== Effect of vitamin B12 limitation on methionine-cycle metabolites in Fistulifera (Navicula) pelliculosa under saturating light ==

The diatom Fistulifera pelliculosa (formerly Navicula pelliculosa, CCMP 543) was grown under saturating light, either with cobalamin (vitamin B12) or with it limiting, and harvested in exponential phase. Cobalamin is the cofactor of one form of methionine synthase, which regenerates methionine from homocysteine. S-adenosylhomocysteine is formed when S-adenosylmethionine donates its methyl group, and it is recycled to homocysteine. This species also carries a B12-independent methionine synthase, so it can grow without the vitamin.

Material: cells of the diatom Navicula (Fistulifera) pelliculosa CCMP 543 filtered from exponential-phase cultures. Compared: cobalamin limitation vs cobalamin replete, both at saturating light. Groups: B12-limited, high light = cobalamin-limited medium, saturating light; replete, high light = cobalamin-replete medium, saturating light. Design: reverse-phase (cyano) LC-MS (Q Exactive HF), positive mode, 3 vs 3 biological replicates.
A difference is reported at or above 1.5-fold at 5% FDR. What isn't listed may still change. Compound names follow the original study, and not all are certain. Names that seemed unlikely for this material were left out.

Of 5 compounds compared, 1 was higher and none lower in “B12-limited, high light” than in “replete, high light”.

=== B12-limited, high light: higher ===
Name	Fold change	Replicates agreeing
S-Adenosylhomocysteine	1.8-fold	3/3

S-adenosylhomocysteine, a methionine-cycle intermediate, is higher in cells grown without sufficient cobalamin.